Title: Dimethylhistidine

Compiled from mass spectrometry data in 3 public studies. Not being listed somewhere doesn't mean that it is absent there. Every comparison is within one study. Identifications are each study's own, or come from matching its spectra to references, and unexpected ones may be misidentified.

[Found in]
cultured cells (Schizosaccharomyces pombe) — 3 studies
blood plasma (Homo sapiens) — 1 study

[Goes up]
Schizosaccharomyces pombe 972 h- cells grown in EMM2 minimal medium; 0.02% glucose (starvation) vs 2% glucose: 1.9-fold (n=3)
Schizosaccharomyces pombe 972 h- cells grown in EMM2 minimal medium; 0.03% glucose vs 2% glucose: 3.8-fold (n=3)
Schizosaccharomyces pombe 972 h- cells grown in EMM2 minimal medium; 0.04% glucose vs 2% glucose: 4.6-fold (n=3)
Schizosaccharomyces pombe 972 h- cells grown in EMM2 minimal medium; 0.08% glucose vs 2% glucose: 2-fold (n=3)
Schizosaccharomyces pombe 972 h- cells grown in EMM2 minimal medium; 0.1% glucose vs 2% glucose: 1.8-fold (n=3)

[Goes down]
Schizosaccharomyces pombe 972 h- cells grown in EMM2 minimal medium; 0% glucose (fasting) vs 2% glucose: 6.2-fold (n=3)